## Choline sulfate

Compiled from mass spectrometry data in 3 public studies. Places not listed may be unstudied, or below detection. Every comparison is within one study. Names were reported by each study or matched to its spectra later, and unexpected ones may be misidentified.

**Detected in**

• mycelium (Fusarium oxysporum); 1 study
• choanosome (Geodia barretti); 1 study
• mycelium (Glomerella cingulata); 1 study

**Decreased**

• deeper than 1000 m (Labrador Sea Water) vs shallower than 1000 m (Irminger Current) — choanosome of the deep-sea sponge Geodia barretti from the Davis Strait — 1.7× (n=5)